# Porphobilinogen

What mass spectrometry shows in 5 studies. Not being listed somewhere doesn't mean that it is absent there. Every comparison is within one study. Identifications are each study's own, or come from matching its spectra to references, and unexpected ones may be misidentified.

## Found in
urine (Homo sapiens) [2 studies]
whole body (Anopheles coluzzii with Plasmodium falciparum) [1 study]
mycelium (Kitasatospora aureofaciens) [1 study]
cultured cells (Nostoc sp.) [1 study]